Plasma metabolites of control mice given isotype IgG and vehicle (negative ion mode)

Blood plasma was taken from mice that received an isotype control antibody plus the drug vehicle, the baseline group in a study of anti-PD1 cardiotoxicity. Anti-PD1 antibodies block an immune checkpoint and can inflame the heart. Leflunomide, an inhibitor of pyrimidine synthesis, was tested as a protective drug. The metabolites were measured by untargeted reverse-phase LC-MS in negative ion mode.

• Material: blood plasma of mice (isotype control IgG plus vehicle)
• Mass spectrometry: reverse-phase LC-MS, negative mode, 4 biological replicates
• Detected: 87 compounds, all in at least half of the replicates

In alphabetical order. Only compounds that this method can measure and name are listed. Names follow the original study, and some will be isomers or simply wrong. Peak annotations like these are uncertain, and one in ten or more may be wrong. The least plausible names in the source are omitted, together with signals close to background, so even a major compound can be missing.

• 13-HODE
• 2-Hydroxy-3-methylbutyric acid
• 2-Oxoadipic acid
• 3-Hydroxybutyric acid
• 3-Hydroxydecanoic acid
• 3-Methyl-2-oxobutanoic acid
• 3-Methyl-2-oxovaleric acid
• 9,10-Dihydroxy-12-octadecenoic acid
• Acetylglycine
• alpha-Tocopherol
• Aspartic acid
• Azelaic acid
• Behenic acid
• Bilirubin
• Cholesterol sulfate
• Cholic acid
• Citric acid
• Citrulline
• Docosahexaenoic acid
• Docosapentaenoic acid
• Glucose
• Glycerol 3-phosphate
• Histidine
• Hydroxyproline
• Indole-3-carboxaldehyde
• Indole-3-propionic acid
• Indolelactic acid
• Indoxyl sulfate
• Isobutyrylglycine
• Isovalerylglycine
• Lactic acid
• Leucine
• Linoleic acid
• LPA 18:1
• LPA 18:2
• LPA 20:4
• LPA 22:6
• LPC 14:0
• LPC 15:0
• LPC 16:0
• LPC 16:1
• LPC 17:0
• LPC 18:0
• LPC 18:2
• LPC 20:1
• LPC 20:2
• LPC 20:3
• LPE 16:1
• LPE 18:0
• LPE 18:1
• LPE 18:2
• LPI 16:0
• LPI 18:0
• LPI 18:2
• Malic acid
• Methylmalonic acid
• Myristic acid
• p-Cresol sulfate
• PC 16:0_20:4
• PC 16:0_22:6
• PC 18:1_20:3
• PC 18:1_22:6
• PE 16:0_18:2
• PE 18:1_18:2
• PI 16:0_18:1
• PI 16:0_18:2
• PI 16:0_20:3
• PI 16:0_20:4
• PI 16:0_22:6
• PI 18:0_20:4
• PI 18:0_22:6
• Protocatechuic acid
• Pseudouridine
• Pyruvic acid
• S1P
• Succinic acid
• Taurine
• Taurochenodeoxycholic acid
• Taurocholic acid
• Taurodeoxycholic acid
• Threonic acid
• Tryptophan
• Tyrosine
• Uric acid
• Uridine
• Ursodeoxycholic acid
• Valine

The list includes several metabolites made or modified by gut bacteria, among them indole-3-propionic acid, indolelactic acid, indoxyl sulfate and p-cresol sulfate. It also covers taurine-conjugated bile acids and a range of lysophospholipids and phosphatidylinositols. Indole-3-propionic acid is the microbial tryptophan product that the study focuses on.